# Plasma metabolites in human malaria compared with healthy controls by HILIC LC-MS (positive mode)

Blood plasma from people with malaria and from healthy, uninfected controls was profiled by hydrophilic interaction liquid chromatography–mass spectrometry in positive ionisation mode. Malaria is a febrile disease caused by Plasmodium parasites that multiply inside red blood cells. These samples formed one of three fever-associated datasets, alongside Zika virus infection and visceral leishmaniasis, that were aligned to look for metabolic changes shared across febrile illnesses.

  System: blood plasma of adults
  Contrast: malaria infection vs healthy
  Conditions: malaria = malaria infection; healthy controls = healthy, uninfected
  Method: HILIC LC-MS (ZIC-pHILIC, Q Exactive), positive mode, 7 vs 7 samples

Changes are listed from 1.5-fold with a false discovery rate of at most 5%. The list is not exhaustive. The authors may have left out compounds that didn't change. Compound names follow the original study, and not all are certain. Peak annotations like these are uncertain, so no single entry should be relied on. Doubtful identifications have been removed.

Of 12 compounds compared, none was higher and 2 lower in “malaria” than in “healthy controls”.

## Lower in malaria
Molecule	Fold	Same direction in
Glycerophosphocholine	4.4-fold	7/7
Pyroglutamic acid	1.6-fold	6/7

Only a small panel of annotated metabolites was compared. Glycerophosphocholine, a water-soluble breakdown product of phosphatidylcholine, showed the larger drop in infected plasma, and pyroglutamic acid (5-oxoproline) was moderately lower.